Nicotianoside XIIIa

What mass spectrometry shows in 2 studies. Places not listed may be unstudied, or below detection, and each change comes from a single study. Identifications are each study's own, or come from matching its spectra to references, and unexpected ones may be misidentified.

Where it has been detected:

* leaf (Nicotiana attenuata)	1 study
* shoot (Nicotiana tabacum)	1 study

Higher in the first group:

* UGT91T1 silencing vs wild type, in leaves of 42-day-old elongated Nicotiana attenuata plants: 4.5-fold (n=5)